== Hindgut metabolites of bumblebees fed Lactobacillus apis versus unsupplemented bees ==

Adult Bombus terrestris workers were fed sucrose solution with or without live Lactobacillus apis for nine days, alongside pollen. L. apis is a Firm-5 Lactobacillus native to the bee hindgut. Hindguts with their contents were pooled from 11–14 bees of one colony per sample and profiled by untargeted negative-mode LC-MS/MS.

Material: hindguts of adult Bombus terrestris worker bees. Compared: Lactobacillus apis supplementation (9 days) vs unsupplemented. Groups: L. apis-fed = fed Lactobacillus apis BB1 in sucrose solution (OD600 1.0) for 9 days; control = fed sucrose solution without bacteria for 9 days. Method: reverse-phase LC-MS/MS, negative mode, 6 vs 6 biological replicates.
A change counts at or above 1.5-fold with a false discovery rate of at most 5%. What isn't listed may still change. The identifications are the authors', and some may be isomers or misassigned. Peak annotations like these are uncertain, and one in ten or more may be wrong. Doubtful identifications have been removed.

Of 100 compounds tested, 1 was higher and 1 lower in “L. apis-fed” than in “control”.

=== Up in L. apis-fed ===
  Tyrosine  1.8-fold

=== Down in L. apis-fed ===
  UDP-N-acetylglucosamine  2.2-fold

Adding the bacterium changed little among these compounds in the hindgut: tyrosine rose and UDP-N-acetylglucosamine fell.